# BMP 36:2

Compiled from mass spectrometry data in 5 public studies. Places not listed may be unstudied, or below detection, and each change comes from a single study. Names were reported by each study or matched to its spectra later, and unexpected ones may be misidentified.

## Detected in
  CHO-K1 cells (Cricetulus griseus)	1 study
  skeletal muscle (Homo sapiens)	1 study
  heart left ventricle (Homo sapiens)	1 study
  heart (Mus musculus)	1 study
  brown adipose tissue (Mus musculus)	1 study